## G(8-O-4)G(8-O-4)S(8-5)G

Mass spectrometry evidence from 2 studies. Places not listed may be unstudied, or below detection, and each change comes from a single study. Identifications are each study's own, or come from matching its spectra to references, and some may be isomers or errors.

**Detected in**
- phloem (Populus tremula): 1 study
- mature xylem (Populus tremula): 1 study

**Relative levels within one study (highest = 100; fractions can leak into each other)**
- Populus tremula: mature xylem 100, phloem 3, expanding xylem 1, cambium 1

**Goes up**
- 0.4 mM vs 2.0 mM ammonium [xylem sap of greenhouse-grown Populus × canescens clone INRA 717-1B4 plants]: 2.7x (n=6)
- 0.4 mM vs 2.0 mM nitrate [xylem sap of greenhouse-grown Populus × canescens clone INRA 717-1B4 plants]: 2.3x (n=5)

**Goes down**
- nitrate vs ammonium, both at 8.0 mM [xylem sap of greenhouse-grown Populus × canescens clone INRA 717-1B4 plants]: 3.7x (n=6)
- 8.0 mM vs 2.0 mM nitrate [xylem sap of greenhouse-grown Populus × canescens clone INRA 717-1B4 plants]: 5.3x (n=6)

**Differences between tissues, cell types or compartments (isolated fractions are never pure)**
- phloem vs cambium [Populus tremula]: 290x higher (n=5)